Title: Gallbladder bile acids in Western diet-fed mice under constant light versus a normal light cycle (Mus musculus)

Continuous light exposure disrupts the circadian clock, which regulates hepatic bile acid synthesis, including the rate-limiting enzyme CYP7A1 and its control by the nuclear receptor FXR. Here mice fed a Western diet to induce steatohepatitis were kept either under constant light or under a normal light cycle. Gallbladder bile was collected after a six-hour fast and profiled for bile acids by targeted LC-MS/MS.

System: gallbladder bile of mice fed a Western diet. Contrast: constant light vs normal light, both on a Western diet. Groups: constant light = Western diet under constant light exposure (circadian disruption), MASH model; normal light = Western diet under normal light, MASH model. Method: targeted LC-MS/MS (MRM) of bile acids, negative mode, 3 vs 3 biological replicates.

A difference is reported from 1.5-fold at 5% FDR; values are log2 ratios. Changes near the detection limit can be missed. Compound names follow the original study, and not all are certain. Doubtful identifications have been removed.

Of 17 compounds tested, 10 were higher and 1 lower in “constant light” than in “normal light”.

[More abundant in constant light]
compound,log2_ratio,replicates_agreeing
Hyodeoxycholic acid,+2.4,3/3
Hyocholic acid,+1.4,3/3
Taurohyodeoxycholic acid or Tauroursodeoxycholic acid,+1.1,3/3
alpha-Muricholic acid,+1.1,3/3
Tauro-omega-muricholic acid,+1.0,3/3
Taurohyocholic acid,+0.9,3/3
Glycoursodeoxycholic acid,+0.9,3/3
Cholic acid,+0.8,3/3
Glycomuricholic acid,+0.8,3/3
Glycochenodeoxycholic acid,+0.7,3/3

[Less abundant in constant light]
metabolite,log2_ratio,replicates_agreeing
Norcholic acid,-1.2,3/3

The largest rises under constant light are in 6-hydroxylated and muricholic-type species such as hyodeoxycholic, hyocholic, alpha-muricholic and tauro-omega-muricholic acid. Norcholic acid falls. The steepest folds are in species that are trace components of bile, whereas the dominant taurocholic acid is not among the changed rows.